# RNA modifications in poly(A)+ RNA of Huh7 hepatoma cells infected with chikungunya virus versus mock

Human Huh7 hepatoma cells were infected with chikungunya virus strain LR2006-OPY1 or mock-infected, and their poly(A)-selected RNA was digested to nucleosides and screened by targeted LC-MS/MS for known RNA modifications. Modified nucleosides are expressed relative to the canonical nucleosides A, U, G and C. Late in infection, viral genomic and subgenomic transcripts, which are also polyadenylated, come to dominate this RNA pool.

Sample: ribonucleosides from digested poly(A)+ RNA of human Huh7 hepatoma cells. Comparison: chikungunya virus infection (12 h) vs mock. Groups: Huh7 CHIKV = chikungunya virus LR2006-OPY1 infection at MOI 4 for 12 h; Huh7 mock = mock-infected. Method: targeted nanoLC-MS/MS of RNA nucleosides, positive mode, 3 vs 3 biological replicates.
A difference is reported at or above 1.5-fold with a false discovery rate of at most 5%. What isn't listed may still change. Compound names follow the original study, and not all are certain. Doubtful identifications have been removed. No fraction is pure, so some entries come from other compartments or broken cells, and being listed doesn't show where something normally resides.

Of 10 compounds tested, none was higher and 1 lower in “Huh7 CHIKV” than in “Huh7 mock”.

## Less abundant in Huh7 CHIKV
{"name": "N6-Methyladenosine", "fold": "4×", "consistent replicates": "3/3"}

N6-methyladenosine, the most abundant internal mark of cellular mRNA, is lower in RNA from infected cells. This fits abundant viral RNA diluting host mRNA in the poly(A)+ pool rather than active removal of the mark.